Title: Nitrogen stress versus nutrient-replete growth in the coccolithophore Gephyrocapsa oceanica: targeted negative-mode metabolites

The calcifying coccolithophore Gephyrocapsa oceanica was grown either with 100 µM nitrate and 6 µM phosphate or with nitrate cut to 1 µM. These concentrations are lower than for the other species so that calcification stays consistent. Stressed cultures were harvested once growth had slowed, and intracellular metabolites were quantified per cell by targeted LC-MS/MS in negative mode.

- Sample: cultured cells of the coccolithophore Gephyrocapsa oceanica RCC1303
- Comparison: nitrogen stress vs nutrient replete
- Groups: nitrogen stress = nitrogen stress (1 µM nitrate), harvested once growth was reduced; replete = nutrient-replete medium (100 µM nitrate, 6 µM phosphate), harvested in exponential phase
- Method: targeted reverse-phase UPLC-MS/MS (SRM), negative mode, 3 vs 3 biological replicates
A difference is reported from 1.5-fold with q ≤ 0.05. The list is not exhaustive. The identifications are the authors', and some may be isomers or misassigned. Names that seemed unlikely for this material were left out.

Of 30 compounds compared, none was higher and 4 lower in “nitrogen stress” than in “replete”.

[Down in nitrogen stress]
N-Acetylglutamic acid: 5.1x, 3/3 agree; Pantothenic acid: 4.7x, 3/3 agree; Glutamic acid: 3.8x, 3/3 agree; Xanthine: 2.1x, 3/3 agree.

All four compounds that changed contain nitrogen, and all were lower under nitrogen stress. They are glutamate, the central amino donor; N-acetylglutamate, from arginine biosynthesis; pantothenate; and the purine xanthine.